## Serum metabolites in fatal versus asymptomatic COVID-19 (positive ion mode)

Serum was taken from adults with COVID-19 in Hubei, China, in early 2020, after excluding people with major comorbidities. Patients who died after critical illness are compared with infected people without symptoms. Small molecules were profiled by untargeted reversed-phase LC-MS in positive ion mode.

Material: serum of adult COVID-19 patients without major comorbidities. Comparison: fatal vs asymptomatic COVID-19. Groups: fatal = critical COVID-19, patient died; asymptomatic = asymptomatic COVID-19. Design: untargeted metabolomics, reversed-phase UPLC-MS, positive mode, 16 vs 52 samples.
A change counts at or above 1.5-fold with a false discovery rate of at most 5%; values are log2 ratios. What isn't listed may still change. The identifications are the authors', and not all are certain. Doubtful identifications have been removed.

Of 95 compounds tested, 24 were higher and 24 lower in “fatal” than in “asymptomatic”.

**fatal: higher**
{"Compound": "Phenylacetylglutamine", "Log2 fold change": "+2.9"}
{"Compound": "4-Hydroxyphenylacetic acid", "Log2 fold change": "+2.6"}
{"Compound": "Pro-Leu", "Log2 fold change": "+2.5"}
{"Compound": "1-Methylnicotinamide", "Log2 fold change": "+2.2"}
{"Compound": "Indolelactic acid", "Log2 fold change": "+1.9"}
{"Compound": "Kynurenic acid", "Log2 fold change": "+1.8"}
{"Compound": "Docosapentaenoic acid", "Log2 fold change": "+1.8"}
{"Compound": "Xanthurenic acid", "Log2 fold change": "+1.8"}
{"Compound": "1-Methyluric acid", "Log2 fold change": "+1.7"}
{"Compound": "Anthranilic acid", "Log2 fold change": "+1.7"}
{"Compound": "Kynurenine", "Log2 fold change": "+1.6"}
{"Compound": "Palmitoleic acid", "Log2 fold change": "+1.6"}
{"Compound": "Bilirubin", "Log2 fold change": "+1.5"}
{"Compound": "CAR 6:0", "Log2 fold change": "+1.5"}
{"Compound": "N6,N6,N6-Trimethyllysine", "Log2 fold change": "+1.5"}
{"Compound": "Methylimidazoleacetic acid", "Log2 fold change": "+1.5"}
{"Compound": "Oleic acid", "Log2 fold change": "+1.2"}
{"Compound": "5'-Methylthioadenosine", "Log2 fold change": "+1.2"}
{"Compound": "Guanine", "Log2 fold change": "+1.2"}
{"Compound": "CAR 10:0", "Log2 fold change": "+1.1"}
{"Compound": "Sphingosine", "Log2 fold change": "+0.9"}
{"Compound": "Creatine", "Log2 fold change": "+0.8"}
{"Compound": "Biotin", "Log2 fold change": "+0.8"}
{"Compound": "Acetoacetic acid", "Log2 fold change": "+0.7"}

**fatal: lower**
{"Compound": "Stachydrine", "Log2 fold change": -4.7}
{"Compound": "N-Acetylornithine", "Log2 fold change": -1.6}
{"Compound": "Leu-Pro", "Log2 fold change": -1.4}
{"Compound": "Inosine", "Log2 fold change": -1.4}
{"Compound": "Gly-Leu", "Log2 fold change": -1.2}
{"Compound": "Glycochenodeoxycholic acid", "Log2 fold change": -1.2}
{"Compound": "Ornithine", "Log2 fold change": -1.2}
{"Compound": "Uric acid", "Log2 fold change": -1.1}
{"Compound": "Guanidoacetic acid", "Log2 fold change": -1.1}
{"Compound": "Arginine", "Log2 fold change": -1.0}
{"Compound": "Glycocholic acid", "Log2 fold change": -1.0}
{"Compound": "Histidine", "Log2 fold change": -1.0}
{"Compound": "Glutamine", "Log2 fold change": -0.9}
{"Compound": "Indole-3-acetic acid", "Log2 fold change": -0.9}
{"Compound": "Alanine", "Log2 fold change": -0.8}
{"Compound": "Cortisone", "Log2 fold change": -0.8}
{"Compound": "Uracil", "Log2 fold change": -0.8}
{"Compound": "7-Methylxanthine", "Log2 fold change": -0.8}
{"Compound": "Nicotinamide", "Log2 fold change": -0.7}
{"Compound": "Theobromine", "Log2 fold change": -0.7}
{"Compound": "Proline", "Log2 fold change": -0.7}
{"Compound": "S1P d18:1", "Log2 fold change": -0.7}
{"Compound": "Betaine", "Log2 fold change": -0.6}
{"Compound": "Hypoxanthine", "Log2 fold change": -0.6}

Kynurenine, kynurenic acid, xanthurenic acid and anthranilic acid rise in fatal cases, while arginine, ornithine and glutamine fall. Cortisone is lower, which may reflect glucocorticoid therapy in critically ill patients. Lower stachydrine, theobromine and 7-methylxanthine point to diet differences under intensive care.